Title: Lipids detected in positive ion mode in colon contents of Trichinella spiralis-infected C57BL/6 mice

Male C57BL/6 mice were infected with Trichinella spiralis, a nematode whose adult worms live in the small intestine during the first week or two of infection. Colon contents were collected 8 days after infection, and their lipids were profiled by reverse-phase LC-MS/MS in positive ion mode. The material mixes dietary residue, gut bacteria and host-derived mucus and cells.

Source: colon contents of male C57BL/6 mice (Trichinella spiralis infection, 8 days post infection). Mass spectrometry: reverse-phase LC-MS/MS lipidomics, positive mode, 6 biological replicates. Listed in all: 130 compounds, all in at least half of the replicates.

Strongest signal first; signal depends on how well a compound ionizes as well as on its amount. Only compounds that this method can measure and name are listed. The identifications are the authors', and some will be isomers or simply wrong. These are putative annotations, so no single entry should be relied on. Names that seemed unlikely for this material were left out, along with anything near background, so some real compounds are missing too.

1. SM 34:1;O2
2. TG 16:0_18:2_18:2
3. TG 18:2_18:2_18:2
4. TG 18:1_18:1_18:3
5. Sphinganine
6. TG 16:0_18:1_18:2
7. TG 18:1_18:1_18:2
8. Sphingosine
9. DG 18:2_18:2
10. TG 16:0_18:1_18:1
11. TG 16:0_16:0_18:2
12. PE 15:0_15:0
13. TG 18:1_18:1_18:1
14. DG 18:1_18:2
15. TG 16:0_16:0_18:1
16. SM 42:2;O2
17. Cer 18:0;O2/22:0
18. LPC 16:0
19. PE 15:0_16:0
20. TG 16:0_18:2_18:3
21. PC 34:1
22. PC 34:2
23. LPC P-16:0
24. SM 40:1;O2
25. TG 16:0_16:1_18:2
26. PC 36:3
27. LPC O-16:0
28. TG 18:0_18:1_18:1
29. PC 36:2
30. LPC 18:0
31. SM 36:1;O2
32. LPC 18:1
33. DG 18:1_18:1
34. TG 16:0_16:0_16:1
35. TG 18:1_18:2_20:1
36. TG 18:2_18:2_20:1
37. PC 36:4
38. TG 14:0_16:0_18:2
39. SM 40:0;O2
40. LPC 18:2
41. LPC O-18:0
42. PC P-36:4
43. PC 16:1_18:2
44. SM 42:1;O2
45. TG 18:1_18:2_20:0
46. TG 14:0_16:0_16:0
47. TG 18:2_18:3_20:1
48. PE 15:0_17:0
49. HexCer 18:0;O2/16:0;O
50. PC 38:4
51. PE 15:0_18:1
52. PC 34:0
53. SM 32:1;O2
54. HexCer 18:1;O2/16:0;O
55. SM 42:0;O2
56. PC O-34:2
57. PC 14:0_16:0
58. PC P-32:1
59. DG 14:0_18:2
60. PC O-32:1
61. DG 16:0_18:1
62. TG 18:2_18:3_18:3
63. SM 36:0;O2
64. PC O-32:0
65. TG 18:1_18:1_20:0
66. PC P-16:0_16:0
67. PC O-36:4
68. TG 18:0_18:0_18:1
69. TG 14:0_16:0_16:1
70. PE 16:0_18:2
71. TG 14:0_18:2_18:2
72. SM 34:2;O2
73. MG 18:2
74. PC O-38:6
75. TG 16:0_18:3_18:3
76. TG 18:2_18:2_22:0
77. DG 18:1_20:4
78. PC 38:5
79. HexCer 18:0;O2/22:0
80. PE P-16:0_16:0
81. LPC 22:6
82. HexCer 18:1;O2/18:0;O
83. PE 18:0_18:1
84. CE 22:6
85. PE P-16:0_22:4
86. DG 18:0_18:1
87. PE P-18:1_22:6
88. SM 40:2;O2
89. HexCer 18:0;O2/18:0;O
90. PC 36:5
91. PC P-36:2
92. CE 20:4
93. PE 16:0_17:0
94. PC O-34:0
95. PE P-16:0_16:1
96. CE 18:2
97. PC 38:2
98. PC O-36:1
99. PC 36:0
100. PG 18:1_18:2
101. PE P-18:0_16:0
102. PE O-38:6
103. PE 17:0_18:1
104. DG 16:0_18:0
105. PC O-36:0
106. PE P-18:0_22:6
107. SM 38:2;O2
108. PE 34:0
109. PE 38:3
110. PE 16:0_22:6
111. PE P-18:0/18:0
112. PC O-36:2
113. HexCer 18:1;O2/18:0
114. PC 36:6
115. PC P-38:6
116. PG 16:0_16:0
117. MG 18:0
118. HexCer 18:0;O2/24:1
119. PE O-38:1
120. PI 36:3
121. CE 18:1
122. PG 18:1_18:1
123. PI 38:3
124. PI 36:4
125. PC 40:6
126. DG 18:0_18:0
127. PG 16:0_16:1
128. PI 18:0_22:6
129. PI 36:1
130. PE 16:0_22:5

The sphingomyelin SM 34:1;O2 ranks first, ahead of triacylglycerols rich in 18:2 and 18:1 chains that likely come from the diet. Sphinganine and sphingosine are also among the most intense signals.